Title: TG 16:0_16:0_22:6

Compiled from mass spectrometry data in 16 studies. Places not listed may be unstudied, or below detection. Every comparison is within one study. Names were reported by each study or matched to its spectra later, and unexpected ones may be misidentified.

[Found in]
- liver (Mus musculus): 3 studies
- blood plasma (Mus musculus): 2 studies
- heart (Mus musculus): 2 studies
- brain (Mus musculus): 2 studies
- coelomic fluid (Azumapecten farreri): 1 study
- kidney marrow (Danio rerio): 1 study
- PANC-1 cells (Homo sapiens): 1 study
- skin (Mus musculus): 1 study
- colon (Mus musculus): 1 study
- kidney (Mus musculus): 1 study
- retina (Mus musculus): 1 study
- liver (Sus scrofa): 1 study

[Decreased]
- liver of male ICR mice | high-fat diet vs control diet | 2.1-fold (n=6)